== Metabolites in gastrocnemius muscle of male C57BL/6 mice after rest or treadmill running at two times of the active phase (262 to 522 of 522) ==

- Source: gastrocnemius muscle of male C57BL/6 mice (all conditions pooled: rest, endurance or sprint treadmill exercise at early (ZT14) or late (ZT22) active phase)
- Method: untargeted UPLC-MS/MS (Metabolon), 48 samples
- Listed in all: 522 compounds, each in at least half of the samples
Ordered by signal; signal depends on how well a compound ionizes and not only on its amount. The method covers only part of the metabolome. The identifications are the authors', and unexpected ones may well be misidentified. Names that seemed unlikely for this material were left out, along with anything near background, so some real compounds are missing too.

- LPG 18:1 (tentative)
- Guanidinoethyl sulfonate
- SM 18:1;O2/24:1 or SM 18:2;O2/24:0 (tentative)
- Cytidine
- N-Formylanthranilic acid
- CAR 22:5 (tentative)
- PI 18:1_20:4 (tentative)
- DG 16:0_16:0 (tentative)
- N-Acetylglutamine
- SM 18:1;O2/18:1 or SM 18:2;O2/18:0
- Ribitol
- 2,3-Dihydroxy-2-methylbutanoic acid
- Glycerophosphoinositol (tentative)
- CAR 6:0;OH  seen in 46 of 48
- EPA
- Uracil
- Guanosine
- Adenine
- Uric acid
- LPG 18:2 (tentative)
- Pseudouridine
- CAR 22:4 (tentative)
- CDP-ethanolamine
- PE 18:0_18:2 (tentative)  seen in 47 of 48
- S-Adenosylmethionine
- FA 22:1  seen in 47 of 48
- Galactose 1-phosphate
- CDP-choline
- Glucuronic acid
- 3-Hydroxyisovaleric acid
- 4-Hydroxybutyric acid  seen in 44 of 48
- 3,4-Dihydroxybutyric acid
- N-Glycolylneuraminic acid
- PE 16:0_18:2  seen in 47 of 48
- 5-Aminopentanoic acid  seen in 36 of 48
- PI 16:0_20:4 (tentative)  seen in 47 of 48
- Sphingosine  seen in 45 of 48
- Serotonin
- Adenylosuccinic acid  seen in 47 of 48
- Ribulose 5-phosphate  seen in 45 of 48
- Ketoleucine
- DG 14:0_18:1 or DG 16:0_16:1 (tentative)
- SM 42:3;O2 (tentative)  seen in 47 of 48
- 4-Pyridoxic acid
- PG 18:0_18:1  seen in 45 of 48
- DG 18:2_18:2 (tentative)
- S-Adenosylhomocysteine
- Cer 42:3;O2 (tentative)  seen in 47 of 48
- SM 18:2;O2/16:0 or SM 18:1;O2/16:1 (tentative)  seen in 45 of 48
- N-Monomethylarginine  seen in 45 of 48
- cis-Urocanic acid
- SM 18:0;O2/16:0 (tentative)
- DG 18:1_18:1 (tentative)  seen in 47 of 48
- PE 18:2_20:4 (tentative)  seen in 46 of 48
- UDP-glucose  seen in 44 of 48
- Oleoyl ethanolamide  seen in 46 of 48
- 2-Methylcitric acid
- N-Acetylglutamic acid
- N-Acetylcarnosine
- Homocitrulline
- Gly-Val
- Phenyllactic acid
- Cer 18:1;O2/16:0  seen in 41 of 48
- Cer 18:2;O2/18:0 (tentative)  seen in 42 of 48
- DG 18:0_20:4 (tentative)  seen in 42 of 48
- gamma-Glu-Gln  seen in 43 of 48
- DG 34:3 (tentative)
- LPE 20:4 (tentative)  seen in 47 of 48
- Dihydroxyacetone phosphate
- CAR 9:0
- Nicotinamide N-oxide
- PC 16:0_18:0  seen in 45 of 48
- CAR 4:0;DC  seen in 46 of 48
- LPE P-18:1 (tentative)  seen in 46 of 48
- N-(ADP-ribosyl)-arginine (tentative)  seen in 47 of 48
- Nervonic acid (tentative)  seen in 45 of 48
- Kynurenine
- DG 18:2_18:3 (tentative)  seen in 43 of 48
- SM 35:1;O2  seen in 46 of 48
- FA 24:6  seen in 42 of 48
- Pantetheine
- MG 20:2 (tentative)  seen in 47 of 48
- Cys-Gly  seen in 43 of 48
- N1-Methyl-2-pyridone-5-carboxamide
- DG 16:1_18:2 (tentative)
- 2-Oxoadipic acid  seen in 45 of 48
- 3-Hydroxydecanoic acid
- DG 32:1 (tentative)  seen in 43 of 48
- Indole-3-propionic acid  seen in 47 of 48
- Guanine  seen in 47 of 48
- Methylguanidine  seen in 44 of 48
- 3-Hydroxyhexanoylcarnitine  seen in 47 of 48
- DG 16:0_20:4 (tentative)  seen in 36 of 48
- PE P-18:0/20:4 (tentative)  seen in 45 of 48
- FAD
- Homoarginine  seen in 45 of 48
- DG 18:1_20:4 (tentative)  seen in 37 of 48
- Pyridoxamine 5'-phosphate  seen in 46 of 48
- Fructose  seen in 35 of 48
- Galactosylhydroxylysine
- Chiro-inositol
- Ribose  seen in 47 of 48
- PG 16:0_16:0  seen in 41 of 48
- Hexanoylglycine
- DG 16:0_22:6 (tentative)  seen in 43 of 48
- PI 18:0_18:2  seen in 44 of 48
- LPE P-18:0 (tentative)  seen in 45 of 48
- Salicylic acid  seen in 47 of 48
- 1-Methyladenosine
- N-Formylmethionine
- Methyl glucopyranoside
- S-Methylmethionine  seen in 47 of 48
- N-Palmitoyltaurine  seen in 46 of 48
- 2,3-Dihydroxyisovaleric acid
- Argininosuccinic acid  seen in 40 of 48
- PE P-18:1/18:1 (tentative)  seen in 37 of 48
- UDP  seen in 46 of 48
- DG 18:2_22:6 (tentative)  seen in 37 of 48
- SM 33:1;O2 (tentative)  seen in 44 of 48
- LPE P-16:0 (tentative)  seen in 47 of 48
- CAR 20:0 (tentative)  seen in 41 of 48
- 4-Ethylphenyl sulfate
- PE 18:2_18:2 (tentative)  seen in 42 of 48
- N-Acetylarginine
- UTP  seen in 37 of 48
- PS 18:0_18:1  seen in 45 of 48
- Benzoic acid  seen in 35 of 48
- 6-Phosphogluconic acid
- Cinnamoylglycine
- PE P-16:0/18:1 (tentative)  seen in 42 of 48
- MG 17:1 (tentative)  seen in 46 of 48
- Catechol sulfate
- SM 38:1;O2 (tentative)  seen in 42 of 48
- 7-Methylguanine
- Inositol 1-phosphate  seen in 46 of 48
- 3-Methylglutaconic acid
- FA 22:2  seen in 43 of 48
- 3-Methyl-2-oxovaleric acid  seen in 46 of 48
- LPC 18:3 (tentative)
- N6-Acetyllysine  seen in 47 of 48
- Isovalerylglycine
- N-Stearoyltaurine  seen in 45 of 48
- PE 16:0_18:1  seen in 45 of 48
- Thiamine
- LPG 16:0 (tentative)  seen in 46 of 48
- PC P-16:0/16:0 (tentative)  seen in 45 of 48
- Thymidine
- Pyridoxal 5'-phosphate
- Homostachydrine (tentative)  seen in 33 of 48
- Azelaic acid
- Equol sulfate
- DG 30:1 (tentative)  seen in 41 of 48
- Cystathionine
- SM 18:1;O2/16:0;O (tentative)  seen in 44 of 48
- Sedoheptulose 7-phosphate  seen in 26 of 48
- N-Acetylglucosamine 6-phosphate  seen in 41 of 48
- Indolelactic acid
- Cholest-4-en-3-one  seen in 46 of 48
- Pro-Gly  seen in 41 of 48
- CAR 22:2 (tentative)  seen in 36 of 48
- Val-Leu  seen in 42 of 48
- PE P-16:0/18:2 (tentative)  seen in 38 of 48
- 5-Methyl-2'-deoxycytidine  seen in 45 of 48
- Sphinganine  seen in 36 of 48
- FA 16:3
- gamma-Glu-Thr  seen in 39 of 48
- N-Acetylglucosamine 1-phosphate  seen in 47 of 48
- UDP-glucuronic acid
- gamma-Glu-Val  seen in 46 of 48
- Corticosterone  seen in 45 of 48
- NMN  seen in 41 of 48
- Xanthosine
- N1-Acetylspermidine or N8-Acetylspermidine
- Retinol  seen in 41 of 48
- Linoleoyl ethanolamide  seen in 42 of 48
- Pyridoxamine  seen in 44 of 48
- Butyrylglycine  seen in 43 of 48
- Leu-Gln (tentative)  seen in 42 of 48
- Methionine sulfone  seen in 41 of 48
- gamma-Glu-Gly  seen in 36 of 48
- AICAR  seen in 45 of 48
- DG 14:0_16:0 (tentative)  seen in 44 of 48
- SM 37:1;O2 (tentative)  seen in 37 of 48
- Leu-Ala  seen in 30 of 48
- beta-Tocopherol or gamma-Tocopherol  seen in 39 of 48
- Dephospho-CoA  seen in 45 of 48
- Biliverdin  seen in 40 of 48
- 3-Methylhistidine
- PC P-16:0/18:1 (tentative)  seen in 37 of 48
- 4-Hydroxyphenylpyruvic acid
- Daidzein  seen in 34 of 48
- 1-Carboxyethylvaline
- S-Methylcysteine  seen in 46 of 48
- N-Acetylasparagine  seen in 44 of 48
- FA 10:1 (tentative)  seen in 47 of 48
- Ribulose  seen in 36 of 48
- SM 18:1;O2/24:0  seen in 35 of 48
- N-Acetylleucine
- Succinyladenosine  seen in 39 of 48
- 2-Aminooctanoic acid  seen in 32 of 48
- Val-Gln  seen in 25 of 48
- N-Linoleoyltaurine (tentative)  seen in 39 of 48
- 5-Methylthioribose (tentative)  seen in 40 of 48
- Picolinic acid  seen in 45 of 48
- N-Acetylcysteine
- CDP  seen in 39 of 48
- 1-Carboxyethylleucine
- 2-Hydroxyisocaproic acid
- Hydroxytrimethyllysine (tentative)  seen in 31 of 48
- CTP  seen in 28 of 48
- DG 16:0_20:3 (tentative)  seen in 27 of 48
- 3-Hydroxyoctanoic acid
- 1-Methyl-4-imidazoleacetic acid  seen in 37 of 48
- SM 18:1;O2/14:0 or SM 16:1;O2/16:0 (tentative)  seen in 32 of 48
- Putrescine  seen in 32 of 48
- N-Oleoyl taurine  seen in 35 of 48
- C-Glycosyltryptophan
- 1-Carboxyethylphenylalanine
- S-Lactoylglutathione  seen in 46 of 48
- Pi-Methylimidazoleacetic acid  seen in 33 of 48
- 3-Hydroxy-2-oxindole  seen in 45 of 48
- Stearidonic acid  seen in 27 of 48
- Adenosine 3',5'-diphosphate  seen in 44 of 48
- gamma-Glu-Leu
- PRPP  seen in 42 of 48
- Imidazolepropionic acid  seen in 32 of 48
- Ophthalmic acid  seen in 29 of 48
- Pyridoxal  seen in 47 of 48
- N-Acetylglucosaminylasparagine  seen in 33 of 48
- 2-Hydroxy-3-methylpentanoic acid  seen in 42 of 48
- N-Acetylphenylalanine
- Phenylpropionylglycine  seen in 45 of 48
- Argininic acid (tentative)  seen in 30 of 48
- Taurocholic acid  seen in 35 of 48
- LPS 18:0 (tentative)  seen in 27 of 48
- SM 36:0;O2 (tentative)  seen in 27 of 48
- 2-Oxoarginine (tentative)  seen in 25 of 48
- Isocaproylglycine  seen in 40 of 48
- 3-Hydroxyhexanoic acid  seen in 39 of 48
- Deoxycholic acid  seen in 28 of 48
- 3-(3-Hydroxyphenyl)propionic acid sulfate  seen in 37 of 48
- LPC P-16:0 (tentative)  seen in 26 of 48
- Coenzyme A  seen in 35 of 48
- 2-Aminoadipic acid  seen in 27 of 48
- 4-Methylhexanoylglycine  seen in 37 of 48
- N-Acetylisoleucine  seen in 45 of 48
- Indoleacetylglycine  seen in 31 of 48
- Deoxyguanosine  seen in 39 of 48
- N-Acetylputrescine  seen in 25 of 48
- Riboflavin  seen in 44 of 48
- Equol glucuronide  seen in 35 of 48
- cAMP  seen in 35 of 48
- 1-Carboxyethylisoleucine
- Hydrocinnamic acid  seen in 24 of 48
- 2-Butenoylglycine  seen in 24 of 48
- Deoxyinosine  seen in 32 of 48
- gamma-Glu-Phe  seen in 28 of 48
- FMN  seen in 29 of 48
- beta-Citrylglutamic acid  seen in 27 of 48
- 1-Carboxyethyltyrosine  seen in 24 of 48
- N-Acetyltyrosine  seen in 26 of 48